**Biochanin A**

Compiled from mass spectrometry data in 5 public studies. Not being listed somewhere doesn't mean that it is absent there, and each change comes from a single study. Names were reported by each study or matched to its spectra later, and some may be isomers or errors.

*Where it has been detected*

* plant-based burger (Cicer arietinum with Beta vulgaris with Daucus carota with Allium cepa with Allium sativum with Avena sativa with Manihot esculenta); 1 study
* xylem (Dalbergia odorifera); 1 study
* feces (Mus musculus); 1 study
* cecal contents (Mus musculus); 1 study

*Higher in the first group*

* Bradyrhizobium LZ3-2 inoculation vs uninoculated, 60 days in acidic soil [roots of Stylosanthes guianensis grown in acidic soil]: 3x (n=3)